**Lipid species in blood plasma of juvenile male Atlantic cod (Gadus morhua) given vehicle only**

Juvenile, sexually immature male Atlantic cod were injected with vehicle alone (10% DMSO in teleost saline) on days 0 and 4 and sampled on day 11. They served as controls in a study of PPAR agonists. Plasma lipids were extracted with ethyl acetate and analysed by flow-injection high-resolution mass spectrometry without chromatographic separation. Neutral lipids and phosphatidylcholines were read as sodium adducts in positive mode, and the other phospholipid classes as deprotonated ions in negative mode, with quantification against internal standards.

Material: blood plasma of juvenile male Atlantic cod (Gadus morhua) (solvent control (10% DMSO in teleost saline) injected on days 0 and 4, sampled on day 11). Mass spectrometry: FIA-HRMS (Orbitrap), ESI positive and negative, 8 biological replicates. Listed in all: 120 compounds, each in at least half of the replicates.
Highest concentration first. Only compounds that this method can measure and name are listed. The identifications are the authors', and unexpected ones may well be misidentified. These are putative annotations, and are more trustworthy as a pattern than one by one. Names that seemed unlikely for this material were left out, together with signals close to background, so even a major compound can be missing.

CE 22:6; CE 20:5; PC 38:6; PC 36:5; CE 18:2; TG 54:6; TG 56:7; PC 40:7; CE 18:1; TG 52:2; TG 54:7; TG 58:7; TG 52:3; TG 56:6; TG 56:8; TG 58:11; TG 54:2; TG 52:6; TG 52:5; TG 50:2; TG 58:8; PC 38:7; TG 54:3; TG 60:7; TG 60:12; TG 54:5; PC 36:6; TG 60:8.
TG 56:2; TG 58:6; TG 52:4; TG 50:3; TG 56:3; TG 56:10; CE 20:1; TG 50:1; PC 34:1; TG 60:11; TG 54:4; TG 58:9; TG 50:5; PC 40:6; TG 54:8; TG 62:8; PC 34:2; TG 48:1; PC 40:8; TG 56:9; TG 58:10; TG 52:7; TG 58:3; TG 48:2; TG 58:12; TG 50:4; TG 52:1; CE 18:3: detected in 7 of 8.
TG 56:11; TG 56:4; TG 58:2; TG 56:5; PC 42:7; PC 36:3; TG 62:7; TG 60:9; TG 54:9; TG 58:4; TG 60:13; TG 50:6; CE 16:1: detected in 7 of 8; PC 32:1; TG 54:10; TG 48:3; CE 16:0: detected in 5 of 8; TG 64:8; TG 60:10; PC 36:2; PE 40:6; PC 34:5; PC 42:6; PC 40:9; PC 34:4; PC 44:7; PC 34:3; TG 64:12.
TG 62:9; PC 40:10; PE 38:6; TG 46:1: detected in 7 of 8; PC O-38:6; PC 38:4; PC 36:1; PE 40:5; PC 32:2; PC P-40:6; PC 38:3; PC 38:8; PC 44:6; PC 38:2; PE 40:7; PC P-38:6; PC 42:8; PC O-36:5; PE 38:5; PE 42:6; PC O-36:4; PE 38:7; PE 36:5; PS 40:4; PS 40:5; PE 40:8: detected in 7 of 8; PE 36:1; PE 36:2.
PI 40:7; PS 38:4: detected in 7 of 8; PI 38:6; PI 38:5; PI 40:3: detected in 5 of 8; PI 40:6: detected in 6 of 8; PI 34:0; PI 38:4: detected in 6 of 8.

Cholesteryl esters carrying docosahexaenoic (22:6) and eicosapentaenoic (20:5) acid lead the list, followed by highly unsaturated phosphatidylcholines such as PC 38:6. Many triacylglycerols carry very high numbers of double bonds (up to TG 60:13), which fits the marine n-3 fatty acids in the diet. Because there was no chromatography, each species is assigned only by its summed chain length and double bonds from accurate mass, so isomers and individual fatty acid chains are not resolved.